TG 20:4_30:1

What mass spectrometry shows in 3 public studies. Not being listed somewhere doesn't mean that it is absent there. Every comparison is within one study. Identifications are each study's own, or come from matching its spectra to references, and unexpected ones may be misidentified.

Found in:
* breast cancer cell lines (Homo sapiens) | 1 study
* EO771 cells (Mus musculus) | 1 study
* blubber (Tursiops truncatus) | 1 study

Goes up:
* mouse EO771 breast cancer cells | palmitoleic acid (5 µM, 2 days) vs DMSO | 13× (n=3)